Title: Gly-Ser

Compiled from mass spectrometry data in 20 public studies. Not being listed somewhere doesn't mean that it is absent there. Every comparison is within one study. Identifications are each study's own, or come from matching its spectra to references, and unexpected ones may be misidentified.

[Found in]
feces (Mus musculus) — 3 studies
liver (Mus musculus) — 3 studies
intestinal contents (Acrossocheilus fasciatus) — 1 study
whole larva (Bombyx mori) — 1 study
hindgut (Cyprinus carpio) — 1 study
hindgut (Cyprinus carpio with Aeromonas hydrophila) — 1 study
jejunal contents (Gallus gallus) — 1 study
saliva (Homo sapiens) — 1 study
semen (Homo sapiens) — 1 study
colon (Macaca fascicularis) — 1 study
feces (Mus musculus with Rhizopus microsporus) — 1 study
colonic contents (Mus musculus) — 1 study
stomach (Mus musculus) — 1 study
colon contents (Mus musculus) — 1 study
fruiting body (Pleurotus geesteranus) — 1 study
colon (Rattus norvegicus) — 1 study
intestinal contents (Siniperca chuatsi) — 1 study
blood serum (Sus scrofa) — 1 study

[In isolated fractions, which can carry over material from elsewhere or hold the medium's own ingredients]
cultured cells, culture medium (Lacticaseibacillus rhamnosus) — 1 study

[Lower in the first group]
uric acid (6400 µmol/L, 48 h) vs MRS medium alone — conditioned MRS medium of Lacticaseibacillus rhamnosus M2b cultures — 1.9× (n=6)